# 4-Hydroxybutyric acid

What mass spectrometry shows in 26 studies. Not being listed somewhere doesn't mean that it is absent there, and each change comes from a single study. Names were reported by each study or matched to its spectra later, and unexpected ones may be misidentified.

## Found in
blood serum (Mus musculus): 6 studies
blood plasma (Homo sapiens): 2 studies
gastrocnemius muscle (Mus musculus): 2 studies
quadriceps muscle (Mus musculus): 2 studies
leaf (Amaranthus caudatus): 1 study
leaf (Amaranthus hypochondriacus): 1 study
whole body (Drosophila melanogaster): 1 study
urine (Homo sapiens): 1 study
patient-derived xenograft tumor (Homo sapiens with Mus musculus): 1 study
breast tumor (Homo sapiens): 1 study
glioblastoma xenograft (Homo sapiens with Mus musculus): 1 study
Panc 10.05 cells (Homo sapiens): 1 study
shoot (Lotus burttii): 1 study
shoot (Lotus filicaulis): 1 study
shoot (Lotus japonicus): 1 study
shoot (Lotus tenuis): 1 study
shoot (Lotus uliginosus): 1 study
skeletal muscle (Mus musculus): 1 study
visceral white adipose tissue (Mus musculus): 1 study
placenta (Mus musculus): 1 study
fetal serum (Mus musculus): 1 study
striatum (Mus musculus): 1 study
heart (Mus musculus): 1 study
liver (Mus musculus): 1 study
grain (Oryza sativa): 1 study
cecal content (Rattus norvegicus): 1 study
blood serum (Rattus norvegicus): 1 study
tuber (Solanum tuberosum): 1 study
heart (Sus scrofa): 1 study
grassland soil (microbial community): 1 study
supragingival dental plaque (microbial community with Homo sapiens): 1 study

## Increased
calorie restriction (fasted overnight) vs ad libitum feeding (not fasted) [blood serum of 87-week-old female C57BL/6J mice]: 9.3× (n=8)
calorie restriction in two meals (fasted overnight) vs ad libitum feeding (not fasted) [blood serum of 87-week-old female C57BL/6J mice]: 8.2× (n=8)
4 h time-restricted feeding (fasted overnight) vs ad libitum feeding (not fasted) [blood serum of 87-week-old female C57BL/6J mice]: 4.3× (n=7)
8 h time-restricted feeding (fasted overnight) vs ad libitum feeding (not fasted) [blood serum of 87-week-old female C57BL/6J mice]: 4.7× (n=7)
high-fat diet vs standard diet, NQO1 transgenic [skeletal muscle of adult male C57BL/6J mice]: 2× (n=5)
refed with glucose (1 h) vs fasted, on control diet [bodies (thorax and abdomen) of adult male Drosophila melanogaster (w1118CS)]: 2.5× (n=5)
high sugar diet (7 days) vs control diet, both fasted [bodies (thorax and abdomen) of adult male Drosophila melanogaster (w1118CS)]: 4× (n=5)

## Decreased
ERRα knockout vs wild type [hearts of 15-week-old male FVB mice]: 1.9× (n=8)
CE3027 scion vs CE3130 scion, both on CE3130 rootstock [tubers of greenhouse-grown diploid potato lines]: 1.8× (n=5)
CE3130 scion vs CE3027 scion, both on CE3027 rootstock [tubers of greenhouse-grown diploid potato lines]: 2.7× (n=5)